Metabolite changes in indica rice cultivar 9311 grains between 7 and 14 days after flowering

Developing grains of the indica rice cultivar 9311 were harvested at 7 and 14 days after flowering, the interval in which the endosperm shifts into rapid starch and storage-protein deposition. Polar extracts of freeze-dried grain powder were derivatized and profiled by GC-MS. Values are relative and expressed per unit of dry grain.

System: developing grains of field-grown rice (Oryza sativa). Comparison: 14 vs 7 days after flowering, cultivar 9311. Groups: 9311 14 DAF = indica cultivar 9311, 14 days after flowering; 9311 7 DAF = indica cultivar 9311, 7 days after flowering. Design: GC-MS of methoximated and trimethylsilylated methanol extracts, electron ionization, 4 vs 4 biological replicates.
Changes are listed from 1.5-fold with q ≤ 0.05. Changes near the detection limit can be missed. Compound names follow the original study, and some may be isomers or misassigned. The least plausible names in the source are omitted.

Of 30 compounds compared, none was higher and 25 lower in “9311 14 DAF” than in “9311 7 DAF”.

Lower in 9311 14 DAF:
  Histidine [200x, 4/4 agree]
  Putrescine [31x, 4/4 agree]
  Dehydroascorbic acid [17x, 4/4 agree]
  Ornithine [14x, 4/4 agree]
  Glycine [14x, 4/4 agree]
  Threonic acid [11x, 4/4 agree]
  Galactose [10x, 4/4 agree]
  Threonine [10x, 4/4 agree]
  beta-Alanine [9.6x, 4/4 agree]
  Adenine [9.3x, 4/4 agree]
  Pyroglutamic acid [8.5x, 4/4 agree]
  Maltose [8.3x, 4/4 agree]
  Fumaric acid [8x, 4/4 agree]
  Uracil [7.9x, 4/4 agree]
  Alanine [7.1x, 4/4 agree]
  Glyceric acid [6.3x, 4/4 agree]
  myo-Inositol [6.2x, 4/4 agree]
  Homoserine [5x, 4/4 agree]
  Glycerol [3.8x, 4/4 agree]
  Fructose [3.5x, 4/4 agree]
  Galactinol [3.1x, 4/4 agree]
  Arginine [2.1x, 4/4 agree]
  Glucose [2.1x, 4/4 agree]
  Phosphate [1.9x, 4/4 agree]
  Trehalose [1.6x, 4/4 agree]

Nearly all measured soluble metabolites fall, including free amino acids such as histidine, glycine and threonine, the polyamine pathway members ornithine and putrescine, sugars and organic acids. This matches a developmental shift from soluble pools to reserve macromolecules. Because samples are equal dry weights, the growing mass of starch dilutes soluble compounds and contributes to the decline.